## Galloyl glucose

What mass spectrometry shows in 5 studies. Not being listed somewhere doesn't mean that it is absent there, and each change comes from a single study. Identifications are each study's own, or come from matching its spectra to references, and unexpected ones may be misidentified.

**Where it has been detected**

leaf (Camellia sinensis); 2 studies
leaf (Kandelia obovata); 1 study
callus (Rhododendron bailiense); 1 study

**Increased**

0.4 mM vs 2.0 mM ammonium, in xylem sap of greenhouse-grown Populus × canescens clone INRA 717-1B4 plants: 2.5-fold (n=6)
0.4 mM vs 2.0 mM nitrate, in xylem sap of greenhouse-grown Populus × canescens clone INRA 717-1B4 plants: 3.1-fold (n=5)

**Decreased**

light (14 h light/10 h dark, 40 days) vs continuous darkness, in seedling-derived callus of Rhododendron bailiense: 8.9-fold (n=6)
white tea vs green tea processing, in hot-water extracts of tea shoots (one bud with three leaves) of Camellia sinensis cultivar Fuding Dabaicha: 2-fold (n=6)
black tea vs green tea processing, in hot-water extracts of tea shoots (one bud with three leaves) of Camellia sinensis cultivar Fuding Dabaicha: 2.5-fold (n=6)
12 h withering vs fresh leaves, in hot-water extracts of tea shoots (one bud with three leaves) of Camellia sinensis cultivar Fuding Dabaicha: 2.5-fold (n=3)
24 h withering vs fresh leaves, in hot-water extracts of tea shoots (one bud with three leaves) of Camellia sinensis cultivar Fuding Dabaicha: 2.9-fold (n=3)
white tea (36 h withering, dried) vs fresh leaves, in hot-water extracts of tea shoots (one bud with three leaves) of Camellia sinensis cultivar Fuding Dabaicha: 2.8-fold (n=3)
nitrate vs ammonium, both at 8.0 mM, in xylem sap of greenhouse-grown Populus × canescens clone INRA 717-1B4 plants: 2.7-fold (n=6)
8.0 mM vs 2.0 mM nitrate, in xylem sap of greenhouse-grown Populus × canescens clone INRA 717-1B4 plants: 1.9-fold (n=6)